**Metabolites identified in mouse liver across control, ethanol-fed and Platycodin D-treated groups (negative ion mode)**

Livers were taken from mice on a normal diet, mice given ethanol to induce alcohol-associated fatty liver, and ethanol-fed mice treated with Platycodin D or another intervention. Platycodin D is a triterpenoid saponin from the root of Platycodon grandiflorum that has been reported to have antioxidant and immunomodulatory activity. Tissue extracts were profiled by untargeted liquid chromatography–mass spectrometry with negative electrospray ionization, and this list names the metabolites identified across all groups together.

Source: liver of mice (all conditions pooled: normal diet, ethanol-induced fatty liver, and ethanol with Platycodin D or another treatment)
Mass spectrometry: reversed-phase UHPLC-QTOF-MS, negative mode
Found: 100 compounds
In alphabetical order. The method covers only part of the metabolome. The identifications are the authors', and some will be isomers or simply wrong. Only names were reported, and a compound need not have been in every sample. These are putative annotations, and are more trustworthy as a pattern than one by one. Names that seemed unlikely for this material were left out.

11,12-DiHETrE
12,13-DiHOME
14,15-DiHETrE
19,20-DiHDPA
2-Oxobutanoic acid
2-Oxoglutaric acid
3-Hydroxy-3-methylglutaric acid
3-Hydroxybutyric acid
3-Methyl-2-oxovaleric acid
3-Phosphoglyceric acid
4-Acetamidobutanoic acid
4-Pyridoxic acid
ADP
Ala-Ile
Allantoin
Arachidonic acid
Ascorbic acid
Aspartic acid
Bilirubin
Biotin
Chenodeoxycholic acid
Citric acid
Coenzyme A
Cysteinesulfinic acid
Deoxycholic acid
Dihomo-gamma-linolenic acid
Docosapentaenoic acid
EPA
Ethyl glucuronide
Ethyl sulfate
FAD
FMN
gamma-Glu-Glu
gamma-Glu-Leu
gamma-Glu-Phe
gamma-Glu-Val
GDP-fucose
GDP-mannose
Glu-Ala
Gluconic acid
Glucosamine
Glutaric acid
Glutathione
Glutathione disulfide
Glycerol 3-phosphate
Glycerophosphoglycerol
Glycerophosphoinositol
Glycocholic acid
GMP
Hexanoylglycine
Hexose 6-phosphate
Indolelactic acid
Indoxyl sulfate
Isovalerylglycine
Ketoleucine
Linoleic acid
Linolenic acid
LPC 18:2
LPC 18:3
LPE 16:0
LPE 18:2
LPE 20:3
LPE 20:4
LPE 22:4
LPE 22:5
LPE 22:6
LPE P-16:0
LPE P-18:1
LPI 18:1
LPI 20:3
LPS 18:0
Malic acid
Mevalonic acid
N-Acetylaspartic acid
N-Acetylglucosamine 6-phosphate
N-Acetylglutamic acid
N-Acetylglutamine
N-Acetylmethionine
NAD+
NADP+
Oleic acid
p-Cresol sulfate
Palmitoleic acid
Pantetheine
PC 16:0_18:2
PC 16:0_20:4
PE P-16:0/22:6
Phenylacetylglutamine
Phenylalanine
Phosphoenolpyruvic acid
Ribose 5-phosphate
S-Lactoylglutathione
Taurine
Tyrosine
UDP-N-acetylglucosamine
UMP
Uridine
Urocanic acid
Xanthine
Xanthosine

Ethyl glucuronide and ethyl sulfate are direct conjugation products of ethanol, so they mark alcohol exposure in the pooled set. Alongside central-carbon intermediates, redox cofactors and glutathione, the list contains bile acids and gut-microbial co-metabolites such as indoxyl sulfate and p-cresol sulfate, which are formed by sulfation of indole and p-cresol absorbed from the gut through the portal circulation. Because all conditions are pooled, the list says nothing about which group any compound comes from.